## Metabolite changes in human PC-3M prostate cancer cells after KMT9α knockdown

KMT9 is a lysine methyltransferase made of KMT9α and KMT9β subunits. In prostate cancer cells part of it sits in mitochondria, where it monomethylates DLAT, a core subunit of the pyruvate dehydrogenase complex that converts pyruvate to acetyl-CoA for the citric acid cycle and for fatty acid and cholesterol synthesis. PC-3M prostate cancer cells were transfected with an siRNA against KMT9α or with a control siRNA and harvested 72 h later for untargeted metabolite profiling.

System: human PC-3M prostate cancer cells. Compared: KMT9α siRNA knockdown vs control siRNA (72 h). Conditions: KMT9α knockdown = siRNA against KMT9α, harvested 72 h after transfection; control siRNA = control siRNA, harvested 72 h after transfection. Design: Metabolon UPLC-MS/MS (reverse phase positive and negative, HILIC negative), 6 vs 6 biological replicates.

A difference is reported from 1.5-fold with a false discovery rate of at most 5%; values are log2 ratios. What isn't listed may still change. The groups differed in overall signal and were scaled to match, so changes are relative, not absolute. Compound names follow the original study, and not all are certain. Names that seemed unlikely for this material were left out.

Of 498 compounds tested, 134 were higher and 62 lower in “KMT9α knockdown” than in “control siRNA”.

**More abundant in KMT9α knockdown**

| Molecule | Log2 ratio |
| --- | --- |
| N1-Acetylspermidine or N8-Acetylspermidine | +4.5 |
| N-Acetylputrescine | +4.5 |
| AMP | +3.6 |
| Putrescine | +3.2 |
| DG 30:1 (tentative) | +2.7 |
| Phenyllactic acid | +2.6 |
| Ribitol | +2.3 |
| LPE 20:4 (tentative) | +2.3 |
| Succinic acid | +2.3 |
| Imidazolelactic acid | +2.3 |
| UMP | +2.3 |
| Saccharopine | +2.3 |
| N-Palmitoyltaurine | +2.3 |
| Methionine sulfone | +2.2 |
| DG 32:1 (tentative) | +2.1 |
| 4-Acetamidobutanoic acid | +2.0 |
| UDP-glucose | +1.9 |
| Imidazoleacetic acid | +1.9 |
| GMP | +1.9 |
| 2-Hydroxyglutaric acid | +1.8 |
| 4-Hydroxyphenyllactic acid | +1.7 |
| FA 14:1 | +1.7 |
| CMP-N-acetylneuraminic acid | +1.7 |
| UDP | +1.7 |
| Uric acid | +1.7 |
| UDP-galactose | +1.6 |
| FA 16:2 | +1.6 |
| Xanthosine 5'-monophosphate | +1.6 |
| MG 15:0 | +1.6 |
| MG 18:2 | +1.6 |
| N-Acetylmethionine sulfoxide | +1.6 |
| Methionine sulfoxide | +1.6 |
| Coenzyme A | +1.5 |
| GABA | +1.5 |
| Adenine | +1.5 |
| FA 12:1 | +1.5 |
| 1-Methylhistidine | +1.4 |
| gamma-Glu-Leu | +1.4 |
| Ethylmalonic acid | +1.4 |
| 2-Hydroxypalmitic acid | +1.4 |
| Palmitoleic acid | +1.4 |
| PI 16:0_16:0 (tentative) | +1.4 |
| N-Acetylglutamine | +1.4 |
| Erythronic acid (tentative) | +1.4 |
| HexCer 16:1;O2/24:1 or HexCer 18:1;O2/22:1 (tentative) | +1.3 |
| MG 17:0 | +1.3 |
| Threonic acid | +1.3 |
| gamma-Glutamyl-2-aminobutyric acid | +1.3 |
| LPI 18:2 (tentative) | +1.3 |
| DG 18:2_20:4 (tentative) | +1.3 |
| LPI 20:4 (tentative) | +1.3 |
| Pipecolic acid | +1.3 |
| N-Oleoyl taurine | +1.2 |
| Pyruvic acid | +1.2 |
| gamma-Glu-Cys | +1.2 |
| MG 14:0 | +1.2 |
| 3-Hydroxy-3-methylglutaric acid | +1.2 |
| LPI 16:0 | +1.2 |
| Cer 18:1;O2/18:0 (tentative) | +1.2 |
| 2-Hydroxy-3-methylbutyric acid | +1.1 |
| MG 20:4 | +1.1 |
| DG 34:3 (tentative) | +1.1 |
| N-Acetyltaurine | +1.1 |
| 13-Methylmyristic acid | +1.1 |
| Bilirubin | +1.1 |
| Pentadecanoic acid | +1.1 |
| HexCer 18:1;O2/18:0 | +1.1 |
| Glycerol 3-phosphate | +1.1 |
| CDP-ethanolamine | +1.1 |
| N-Acetylarginine | +1.1 |
| Glycerophosphocholine | +1.1 |
| Pyridoxal 5'-phosphate | +1.1 |
| 3-Hydroxystearic acid | +1.1 |
| Homocitrulline | +1.1 |
| HexCer 18:1;O2/23:1 or HexCer 17:1;O2/24:1 (tentative) | +1.1 |
| N-Acetylphenylalanine | +1.1 |
| MG 16:0 | +1.1 |
| Galactosylglycerol (tentative) | +1.0 |
| DG 14:0_18:1 or DG 16:0_16:1 (tentative) | +1.0 |
| alpha-Tocopherol | +1.0 |
| Thymine | +1.0 |
| Gulonic acid (tentative) | +1.0 |
| Glycerophosphoethanolamine | +1.0 |
| LPG 18:0 | +1.0 |
| LPE 18:2 (tentative) | +1.0 |
| CDP | +1.0 |
| N-Stearoyltaurine | +0.9 |
| Lauric acid | +0.9 |
| DG 16:0_16:0 (tentative) | +0.9 |
| CDP-choline | +0.9 |
| NAD+ | +0.9 |
| Ribonic acid | +0.9 |
| FA 17:1 | +0.9 |
| Myristic acid | +0.9 |
| Heptadecanoic acid | +0.9 |
| Dephospho-CoA | +0.9 |
| DG 16:1_18:1 (tentative) | +0.9 |
| Maleic acid | +0.9 |
| Cer 38:1;O2 (tentative) | +0.8 |
| 2-Hydroxyeicosanoic acid (tentative) | +0.8 |
| LPG 16:0 (tentative) | +0.8 |
| Pyroglutamic acid | +0.8 |
| 3-Hydroxybutyrylcarnitine | +0.8 |
| 15-Methylpalmitic acid | +0.8 |
| 2-Hydroxymyristic acid | +0.8 |
| 2-Hydroxystearic acid | +0.8 |
| UDP-glucuronic acid | +0.8 |
| DG 14:0_16:0 | +0.8 |
| Phosphoethanolamine | +0.7 |
| 2-Aminoadipic acid | +0.7 |
| N-Acetylglucosaminylasparagine | +0.7 |
| 3-Methylhistidine | +0.7 |
| 4-Guanidinobutanoic acid | +0.7 |
| Galactonic acid | +0.7 |
| Glutathione disulfide | +0.7 |
| Carnosine | +0.7 |
| Argininosuccinic acid | +0.7 |
| Cer 35:1;O2 (tentative) | +0.7 |
| Lactic acid | +0.7 |
| S-Adenosylmethionine | +0.7 |
| N5-Acetylornithine | +0.7 |
| 5-Aminopentanoic acid | +0.6 |
| HexCer 18:1;O2/24:1 (tentative) | +0.6 |
| 3-Methylglutaconic acid | +0.6 |
| Methylsuccinic acid | +0.6 |
| Cer 18:2;O2/22:0 (tentative) | +0.6 |
| N-Acetylasparagine | +0.6 |

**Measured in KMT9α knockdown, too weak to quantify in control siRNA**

| Molecule | Replicates detected |
| --- | --- |
| N1,N12-Diacetylspermine | 6/6 |
| Adenylosuccinic acid | 6/6 |
| N-Acetyl-beta-alanine | 5/6 |
| IMP | 6/6 |
| Indolelactic acid | 6/6 |
| N-Acetylhistidine | 6/6 |
| Succinyladenosine | 5/6 |

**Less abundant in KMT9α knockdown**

| Molecule | Log2 ratio |
| --- | --- |
| Desmosterol | -5.4 |
| Mannose | -4.1 |
| Pantetheine 4'-phosphate | -3.9 |
| Nicotinamide riboside | -3.4 |
| Pantetheine | -3.4 |
| Glucose | -3.3 |
| Phosphoenolpyruvic acid | -3.2 |
| 2,3-Bisphosphoglyceric acid | -3.0 |
| 6-Phosphogluconic acid | -2.9 |
| 3-Phosphoglyceric acid | -2.9 |
| Sedoheptulose | -2.8 |
| NMN | -2.7 |
| 3'-UMP | -2.5 |
| Phe-Gly | -2.5 |
| Glucose 6-phosphate | -2.5 |
| Trp-Gly | -2.4 |
| Tyr-Gly | -2.3 |
| Guanosine | -2.2 |
| Adenosine 2'-phosphate | -2.1 |
| Phosphocreatine | -2.0 |
| Ile-Gly | -1.9 |
| Sedoheptulose 7-phosphate | -1.9 |
| Thymidine | -1.9 |
| Ribose | -1.7 |
| Gly-Leu | -1.7 |
| Glyceric acid | -1.7 |
| Phe-Ala | -1.6 |
| Guanine | -1.6 |
| Isocitric acid | -1.5 |
| 3-Methylcytidine | -1.5 |
| Val-Gly | -1.4 |
| Leu-Gly | -1.4 |
| 2-Hydroxydecanoic acid | -1.4 |
| 2-Methylcitric acid or Homocitric acid | -1.3 |
| Uridine | -1.1 |
| Cytidine | -1.1 |
| Ribulose 5-phosphate or Xylulose 5-phosphate | -1.1 |
| Glutamine | -1.0 |
| Inosine | -1.0 |
| N6,N6-Dimethyladenosine | -1.0 |
| Fructose | -1.0 |
| Ornithine | -1.0 |
| ADMA or SDMA | -0.9 |
| Riboflavin | -0.9 |
| Glycerol 2-phosphate | -0.9 |
| Deoxyinosine | -0.9 |
| Deoxyguanosine | -0.8 |
| 3'-AMP | -0.8 |
| N-Acetylaspartylglutamic acid | -0.8 |
| Gly-Val | -0.8 |
| Sphingadienine | -0.7 |
| Pterin | -0.7 |
| 5-Methyluridine | -0.7 |
| N-Acetylmethionine | -0.7 |
| PC P-16:0/16:0 (tentative) | -0.7 |
| N-Acetylglucosamine or N-Acetylgalactosamine | -0.6 |
| PC 14:0_20:4 (tentative) | -0.6 |
| PC 14:0_16:0 | -0.6 |
| Thiamine monophosphate | -0.6 |
| PE 16:0_16:0 (tentative) | -0.6 |
| Spermine | -0.6 |

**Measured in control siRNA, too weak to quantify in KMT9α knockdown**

| Molecule | Replicates detected |
| --- | --- |
| N6-Methyladenosine | 6/6 |

Pyruvate, lactate and NAD+ are higher after knockdown, which fits reduced flux through pyruvate dehydrogenase, and the cholesterol precursor desmosterol drops sharply. Acetylated polyamines (N1/N8-acetylspermidine, N-acetylputrescine, N1,N12-diacetylspermine) and purine nucleotides and intermediates (AMP, IMP, adenylosuccinate, succinyladenosine) rise strongly. Glucose and the glycolytic and pentose phosphate intermediates glucose 6-phosphate, 3-phosphoglycerate, phosphoenolpyruvate and 6-phosphogluconate fall. Only one siRNA was profiled, and KMT9α loss slows proliferation, so some changes may be off-target or secondary to reduced growth.